## Serum metabolite changes in high-choline-fed ApoE-knockout mice given nano-functionalized L. rhamnosus GG (positive-ion targeted LC-MS)

Male ApoE-deficient mice on a choline-rich diet received saline or PDMF@LGG by gavage for four months. PDMF@LGG combines the probiotic Lacticaseibacillus rhamnosus GG, coated with polydopamine that scavenges reactive oxygen species, with nanoparticles releasing fluoromethylcholine. Fluoromethylcholine inhibits the bacterial enzyme that converts choline to trimethylamine, the precursor of the pro-atherogenic metabolite TMAO.

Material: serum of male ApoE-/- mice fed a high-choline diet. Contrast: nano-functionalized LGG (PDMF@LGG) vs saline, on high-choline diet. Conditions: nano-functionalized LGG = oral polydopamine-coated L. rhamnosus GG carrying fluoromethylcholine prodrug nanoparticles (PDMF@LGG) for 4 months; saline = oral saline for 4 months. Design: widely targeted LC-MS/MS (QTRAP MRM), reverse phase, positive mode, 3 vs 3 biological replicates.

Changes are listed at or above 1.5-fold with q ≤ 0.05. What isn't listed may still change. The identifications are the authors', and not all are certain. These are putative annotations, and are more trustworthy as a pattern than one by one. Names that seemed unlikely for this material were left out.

Of 143 compounds compared, 2 were higher and 3 lower in “nano-functionalized LGG” than in “saline”.

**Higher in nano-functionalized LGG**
  Phosphocholine — 6.4x, 3/3 agree
  Tyr-Ser — 2.9x, 3/3 agree

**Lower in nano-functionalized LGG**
  Oleoyl ethanolamide — 3.4x, 3/3 agree
  Cytidine — 2.6x, 3/3 agree
  Glycerophosphocholine — 2.5x, 3/3 agree

Phosphocholine rises while glycerophosphocholine falls, pointing to altered choline handling. Oleoyl ethanolamide and cytidine are lower. The probiotic and the nanoparticles given separately produce partial versions of the same shifts.